High-fat versus control diet in the dorsolateral prostate of wild-type FVB mice

Wild-type male FVB mice were fed either a purified high-fat diet (60% of calories from fat, rich in saturated fat) or a purified control diet (10% fat) for 21 weeks. Dorsolateral prostate lobes were then collected at 24 weeks of age and profiled by untargeted LC-MS/MS. Besides fat content, the two diets also differ in their carbohydrate share and other components, and the high-fat diet makes the mice obese.

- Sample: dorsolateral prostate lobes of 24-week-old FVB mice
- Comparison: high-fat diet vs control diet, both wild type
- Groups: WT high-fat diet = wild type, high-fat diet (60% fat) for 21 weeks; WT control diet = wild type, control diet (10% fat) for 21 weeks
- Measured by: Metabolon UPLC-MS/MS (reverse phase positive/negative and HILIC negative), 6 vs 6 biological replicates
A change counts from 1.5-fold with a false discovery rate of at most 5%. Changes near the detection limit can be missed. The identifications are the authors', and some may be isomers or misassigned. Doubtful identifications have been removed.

Of 555 compounds compared, 15 were higher and 12 lower in “WT high-fat diet” than in “WT control diet”.

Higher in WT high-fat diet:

| name | fold change | consistent replicates |
| --- | --- | --- |
| Glutathione | 4.2-fold | 6/6 |
| 3-Ureidopropionic acid | 3.6-fold | 6/6 |
| DG 34:3 (tentative) | 3.3-fold | 6/6 |
| MG 18:2 | 3.1-fold | 6/6 |
| 1-Methylnicotinamide | 2.9-fold | 6/6 |
| DG 18:1_18:2 | 2.7-fold | 6/6 |
| MG 18:1 | 2.6-fold | 6/6 |
| gamma-Glu-Cys | 2.6-fold | 6/6 |
| Mannonic acid (tentative) | 1.9-fold | 6/6 |
| MG 16:1 (tentative) | 1.9-fold | 6/6 |
| FA 16:2 | 1.9-fold | 6/6 |
| Cysteine | 1.8-fold | 6/6 |
| Oleic acid or Vaccenic acid | 1.6-fold | 6/6 |
| AMP | 1.6-fold | 6/6 |
| LPG 18:2 (tentative) | 1.5-fold | 6/6 |

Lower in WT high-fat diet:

| molecule | fold change | consistent replicates |
| --- | --- | --- |
| 2-Amino-p-cresol sulfate | 8.7-fold | 5/5 |
| 4-Methylcatechol sulfate | 3.8-fold | 6/6 |
| Campesterol | 2.3-fold | 5/5 |
| 1,5-Anhydroglucitol | 2.3-fold | 6/6 |
| DG 18:0_20:4 (tentative) | 2.2-fold | 6/6 |
| LPC 16:1 (tentative) | 1.8-fold | 6/6 |
| PS 16:0_18:1 | 1.7-fold | 6/6 |
| PC P-16:0/16:1 (tentative) | 1.7-fold | 6/6 |
| Heme | 1.6-fold | 6/6 |
| PC 14:0_16:0 | 1.6-fold | 6/6 |
| PC 16:0_16:1 (tentative) | 1.5-fold | 6/6 |
| PI 16:0_20:4 (tentative) | 1.5-fold | 6/6 |

Monoacylglycerols and diacylglycerols with 16:1, 18:1 and 18:2 chains rise on high-fat feeding. So do glutathione, its precursor gamma-glutamylcysteine, and cysteine. Falling compounds include 1,5-anhydroglucitol, the plant sterol campesterol and sulfated phenolic compounds such as 2-amino-p-cresol sulfate and 4-methylcatechol sulfate, which probably come from the diet or gut microbes.